## Early metabolite changes during 24 h growth of Acetobacter fabarum in Lactococcus lactis whey

Acetobacter fabarum, an acetic acid bacterium from kefir, was grown in sterile whey left after 72 hours of milk fermentation by Lactococcus lactis. Samples taken 24 hours after inoculation are compared with samples taken at inoculation. This shows the first compounds the second species acts on. Acetic acid bacteria are oxidative organisms that can use lactate and glycerol as carbon sources.

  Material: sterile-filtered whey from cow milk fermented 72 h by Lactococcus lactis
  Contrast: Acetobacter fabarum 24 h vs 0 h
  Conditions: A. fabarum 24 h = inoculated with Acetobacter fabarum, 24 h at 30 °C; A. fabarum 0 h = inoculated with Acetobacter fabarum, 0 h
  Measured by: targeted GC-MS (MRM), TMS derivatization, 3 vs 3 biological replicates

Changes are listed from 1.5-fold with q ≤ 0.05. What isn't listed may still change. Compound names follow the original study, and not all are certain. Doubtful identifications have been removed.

Of 41 compounds tested, 1 was higher and 3 lower in “A. fabarum 24 h” than in “A. fabarum 0 h”.

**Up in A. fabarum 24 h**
  Pyruvic acid  3x, 3/3 agree

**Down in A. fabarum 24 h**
  Proline  3.3x, 3/3 agree
  Glycerol  2.5x, 3/3 agree
  Aspartic acid  1.6x, 3/3 agree

A few compounds pass the test after one day. Pyruvic acid rises while proline, glycerol and aspartic acid decline, which points to early use of whey components by A. fabarum.